## Lanosterol

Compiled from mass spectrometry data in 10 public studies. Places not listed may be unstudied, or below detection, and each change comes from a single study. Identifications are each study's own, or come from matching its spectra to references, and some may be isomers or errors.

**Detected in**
feces (Homo sapiens); 3 studies
feces (Felis catus); 1 study
blood plasma (Homo sapiens); 1 study
neuroepithelial stem cells (Homo sapiens); 1 study
Jurkat cells (Homo sapiens); 1 study
MOLT-16 cells (Homo sapiens); 1 study
anterior cortex (Mus musculus); 1 study
cerebellum (Mus musculus); 1 study
cerebral nuclei (Mus musculus); 1 study
hippocampus (Mus musculus); 1 study
diencephalon (Mus musculus); 1 study
medulla oblongata (Mus musculus); 1 study
midbrain (Mus musculus); 1 study
olfactory bulb (Mus musculus); 1 study
pons (Mus musculus); 1 study
posterior cortex (Mus musculus); 1 study
feces (Mus musculus); 1 study

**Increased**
morning urine of adult women; systemic lupus erythematosus vs healthy: 1.7× (n=15)

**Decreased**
medulla of female C57BL/6J mice; 68 weeks vs 6 weeks of age: 13× (n=6)
pons of female C57BL/6J mice; 68 weeks vs 6 weeks of age: 2× (n=6)